Caecal bile acids in high-fat-fed C57BL/6J mice given antibiotics

Male C57BL/6J mice were fed a high-fat diet for 56 days, with or without antibiotics, and bile acids in their caecal contents were quantified by targeted UPLC-MS/MS. The liver makes primary bile acids such as cholic acid and the muricholic acids. Gut bacteria deconjugate them and convert them into secondary forms such as deoxycholic and lithocholic acid, so depleting the microbiota is expected to shift the caecal pool.

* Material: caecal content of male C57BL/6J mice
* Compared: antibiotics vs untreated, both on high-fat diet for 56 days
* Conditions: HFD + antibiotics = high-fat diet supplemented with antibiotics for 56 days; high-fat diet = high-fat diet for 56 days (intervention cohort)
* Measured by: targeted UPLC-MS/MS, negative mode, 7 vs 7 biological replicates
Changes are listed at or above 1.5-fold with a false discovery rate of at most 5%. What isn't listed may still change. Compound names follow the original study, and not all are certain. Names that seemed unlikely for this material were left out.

Of 22 compounds tested, 5 were higher and 5 lower in “HFD + antibiotics” than in “high-fat diet”.

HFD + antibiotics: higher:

| name | fold | same direction in |
| --- | --- | --- |
| Hyocholic acid | 26-fold | 7/7 |
| 7-Ketolithocholic acid | 6.4-fold | 7/7 |
| Cholic acid | 6.2-fold | 7/7 |
| omega-Muricholic acid | 5.1-fold | 7/7 |
| 7-Ketodeoxycholic acid | 3-fold | 7/7 |

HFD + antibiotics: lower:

| molecule | fold | same direction in |
| --- | --- | --- |
| Deoxycholic acid | 190-fold | 6/7 |
| Lithocholic acid | 32-fold | 6/7 |
| Isolithocholic acid | 15-fold | 6/7 |
| Taurodeoxycholic acid | 11-fold | 7/7 |
| Ursodeoxycholic acid | 3.6-fold | 6/7 |

The secondary bile acids made by bacterial 7α-dehydroxylation fell steeply: deoxycholic acid, its taurine conjugate, lithocholic acid and isolithocholic acid. The primary bile acid cholic acid rose, along with hyocholic acid. Some bacterially modified forms, such as 7-ketolithocholic and omega-muricholic acid, also rose, so not every microbial transformation stopped under the antibiotic treatment.